# TG 49:4

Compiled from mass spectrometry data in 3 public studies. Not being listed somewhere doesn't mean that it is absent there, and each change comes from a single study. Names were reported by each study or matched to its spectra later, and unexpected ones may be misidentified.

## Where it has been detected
- kidney marrow (Danio rerio) [1 study]
- breast milk (Homo sapiens) [1 study]
- ovary (Mytilus edulis) [1 study]
- testis (Mytilus edulis) [1 study]

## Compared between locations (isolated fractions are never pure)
- ovary vs testis [Mytilus edulis]: 7.9× higher (n=43)